== N-Acetylhexosamine ==

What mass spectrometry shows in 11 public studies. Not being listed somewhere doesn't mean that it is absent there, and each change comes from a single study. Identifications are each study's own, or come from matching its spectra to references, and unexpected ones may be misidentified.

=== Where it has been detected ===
  liver (Mus musculus): 2 studies
  kefir (Bos taurus): 1 study
  seminal plasma (Homo sapiens): 1 study
  colostrum (Homo sapiens): 1 study
  monocytes (Homo sapiens): 1 study
  feces (Homo sapiens): 1 study
  U2OS cells (Homo sapiens): 1 study
  MDA-MB-231 cells (Homo sapiens): 1 study
  colon (Mus musculus): 1 study
  colonic contents (Ovis aries): 1 study
  grassland soil (microbial community): 1 study
  kefir (microbial community with Bos taurus): 1 study